PE O-20:1_20:4

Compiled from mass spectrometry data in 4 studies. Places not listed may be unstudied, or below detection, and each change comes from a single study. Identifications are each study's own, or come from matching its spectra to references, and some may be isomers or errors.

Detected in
- blood plasma (Homo sapiens)	1 study
- heart (Mus musculus)	1 study
- skin wound (Mus musculus)	1 study
- kidney (Mus musculus)	1 study

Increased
- two-hit HFpEF (high-fat diet + L-NAME) vs control — heart tissue of mice — 3.4x (n=3)